**TG 16:0_18:2_18:2**

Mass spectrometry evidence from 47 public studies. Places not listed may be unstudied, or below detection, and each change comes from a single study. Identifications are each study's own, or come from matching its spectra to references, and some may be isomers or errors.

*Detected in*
blood plasma (Homo sapiens); 4 studies
blood plasma (Mus musculus); 4 studies
liver (Mus musculus); 4 studies
blood serum (Homo sapiens); 3 studies
root (Arabidopsis thaliana); 2 studies
shoot (Arabidopsis thaliana); 2 studies
heart (Mus musculus); 2 studies
colon contents (Mus musculus); 2 studies
whole organism (Aphis gossypii); 1 study
coelomic fluid (Azumapecten farreri); 1 study
whole organism (Caenorhabditis elegans); 1 study
seed (Coffea arabica); 1 study
kidney marrow (Danio rerio); 1 study
peripheral blood mononuclear cells (Homo sapiens); 1 study
blood (Homo sapiens); 1 study
HONE-1 cells (Homo sapiens); 1 study
HEC-1-B cells (Homo sapiens); 1 study
tear fluid (Homo sapiens); 1 study
gingiva (Homo sapiens); 1 study
HepG2 cells (Homo sapiens); 1 study
corpus callosum (Homo sapiens); 1 study
PANC-1 cells (Homo sapiens); 1 study
SW1990 cells (Homo sapiens); 1 study
larva (Lysiphlebia japonica); 1 study
pupa (Lysiphlebia japonica); 1 study
skin wound (Mus musculus); 1 study
skin (Mus musculus); 1 study
milk (Mus musculus); 1 study
colon contents (Mus musculus with Toxoplasma gondii); 1 study
kidney (Mus musculus); 1 study
testis (Mus musculus); 1 study
cerebral cortex (Mus musculus); 1 study
retina (Mus musculus); 1 study
colon contents (Mus musculus with Trichinella spiralis); 1 study
hippocampus (Mus musculus); 1 study
backfat (Sus scrofa); 1 study
liver (Sus scrofa); 1 study
larva (Tenebrio molitor); 1 study
berry (Vitis vinifera); 1 study
leaf (Zea mays); 1 study

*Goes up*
human HepG2 hepatoma cells | palmitate (0.25 mM, 24 h) vs untreated | 6.5-fold (n=3)
whole bodies of the parasitoid wasp Lysiphlebia japonica dissected from cotton-melon aphids | pupae vs 3-day-old larvae | 4.3-fold (n=6)
retinas of C57BL/6J mouse pups | oxygen-induced retinopathy vs normal development, postnatal day 15 | 1.7-fold (n=6)
shoots of 14-day-old Arabidopsis thaliana seedlings grown in vitro | ire1a ire1b double mutant vs wild type, both on 0.003% DMSO mock | 1.6-fold (n=6)
shoots of 14-day-old Arabidopsis thaliana seedlings grown in vitro | ire1a ire1b double mutant vs wild type, both on 30 ng/ml tunicamycin | 1.6-fold (n=6)
shoots of 14-day-old Arabidopsis thaliana seedlings grown in vitro | ire1a ire1b double mutant vs wild type, both on 100 ng/ml tunicamycin | 2-fold (n=6)

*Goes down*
colonic contents of female C57BL/6J mice | acute Toxoplasma gondii ME49 infection (day 10) vs PBS-gavaged uninfected | 6.6-fold (n=6)
human SW1990 pancreatic cancer cells | JTC801 (3.5 µM, 12 h) vs untreated | 2.1-fold (n=6)
human tear fluid collected on Schirmer strips | dry eye disease vs healthy | 1.5-fold (n=3)
donor T follicular helper cells sorted from spleens of mouse recipients 8 days after LCMV infection | Acaca deficiency vs control, day 8 after LCMV infection | 2.1-fold (n=4)